Title: Polar metabolites and lipids in mouse liver after ischemia-reperfusion (HILIC, positive ion mode)

Wild-type mouse livers were harvested after experimental hepatic ischemia-reperfusion, in which blood supply to the liver is interrupted and then restored. This injury combines oxidative stress, inflammation and ferroptosis. Whole-tissue extracts were analysed by hydrophilic-interaction chromatography with positive-mode mass spectrometry, which captures amino acids, choline compounds, acylcarnitines and polar lipids.

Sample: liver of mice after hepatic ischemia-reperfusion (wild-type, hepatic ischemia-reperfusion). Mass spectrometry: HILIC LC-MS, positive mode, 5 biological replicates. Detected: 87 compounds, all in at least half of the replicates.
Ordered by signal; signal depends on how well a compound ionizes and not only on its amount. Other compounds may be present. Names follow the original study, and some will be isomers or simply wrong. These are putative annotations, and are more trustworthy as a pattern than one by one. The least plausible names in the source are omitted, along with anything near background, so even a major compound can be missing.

1. Betaine
2. Hypoxanthine
3. Leucine
4. Phenylalanine
5. Valine
6. LPC 16:0
7. Nicotinamide
8. Carnitine
9. Phosphocholine
10. Lysine
11. Glutamic acid
12. LPC 18:2
13. Methionine
14. Creatinine
15. Ornithine
16. 2-Aminoadipic acid
17. GABA
18. PC 16:0_18:2
19. LPC 18:0
20. Tryptophan
21. PC 18:2_18:2
22. Creatine
23. PC 16:0_22:6
24. Glutathione disulfide
25. Histidine
26. PC 18:1_18:1
27. 4-Guanidinobutanoic acid
28. CAR 2:0
29. Hypotaurine
30. CAR 5:0
31. N6,N6,N6-Trimethyllysine
32. Glutarylcarnitine
33. LPC 14:0
34. Cysteine-glutathione disulfide
35. Riboflavin
36. PC 18:0_20:4
37. 1-Methyladenosine
38. Cytidine
39. Ergothioneine
40. Sphingosine
41. Glutathione
42. Xanthine
43. Saccharopine
44. Asparagine
45. Pro-Leu
46. 5'-Methylthioadenosine
47. AMP
48. Guanine
49. Carnosine
50. 1-Methylhistidine
51. 7-Methylguanosine
52. Glycerophosphoethanolamine
53. CAR 3:0
54. SM 34:1;O2
55. 1-Methylguanosine
56. S-Adenosylhomocysteine
57. Pyridoxal
58. CMP
59. Glycerol 3-phosphate
60. Phe-Pro
61. NAD+
62. Anserine
63. Cystathionine
64. N1-Acetylspermidine
65. Retinol
66. Glutamine
67. Leu-Ile
68. GMP
69. PC O-16:0/20:4
70. 5-Hydroxylysine
71. Pro-Pro
72. Ser-Asp
73. Ser-Ala
74. Ser-Ile
75. Nicotinic acid
76. PC P-18:0/20:4
77. Thr-Gly
78. Cystine
79. 1-Methylhistamine
80. dAMP
81. Ser-Glu
82. Pro-Gly
83. ATP
84. SM 18:1;O2/24:1
85. Docosahexaenoic acid
86. SM 18:1;O2/18:0
87. Val-His

Betaine and phosphocholine, both part of hepatic choline and methyl-group metabolism, rank high together with lysophosphatidylcholines and phosphatidylcholines. Hypoxanthine is also prominent; it accumulates from ATP breakdown during ischemia. Glutathione, its disulfide and cysteine-glutathione disulfide are all detected, and these report on the redox state of the tissue.